# PE 18:0_18:3

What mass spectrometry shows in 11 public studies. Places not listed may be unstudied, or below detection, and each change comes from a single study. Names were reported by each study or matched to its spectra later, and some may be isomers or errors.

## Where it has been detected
root (Arabidopsis thaliana) [1 study]
shoot (Arabidopsis thaliana) [1 study]
brain (Bombus terrestris) [1 study]
wing (Bombyx mori) [1 study]
seed (Camellia weiningensis) [1 study]
cultured cells (Candida albicans) [1 study]
HEK293T cells (Homo sapiens) [1 study]
breast cancer cell lines (Homo sapiens) [1 study]
skin wound (Mus musculus) [1 study]
larva (Thitarodes xiaojinensis) [1 study]
larva (Thitarodes xiaojinensis with Ophiocordyceps sinensis) [1 study]
berry (Vitis vinifera) [1 study]
leaf (Zea mays) [1 study]

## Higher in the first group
roots of 14-day-old Arabidopsis thaliana seedlings grown in vitro | tunicamycin (100 ng/ml) vs DMSO, wild type | 2.7x (n=6)
roots of 14-day-old Arabidopsis thaliana seedlings grown in vitro | tunicamycin (100 ng/ml) vs DMSO, ire1a ire1b double mutant | 2.7x (n=6)
roots of 14-day-old Arabidopsis thaliana seedlings grown in vitro | tunicamycin (100 ng/ml) vs DMSO, IRE1A-complemented double mutant | 2.2x (n=6)
biofilm-infected diabetic skin wound tissue of C57BL/6J mice | Rhein hydrogel vs vehicle | 1.8x (n=3)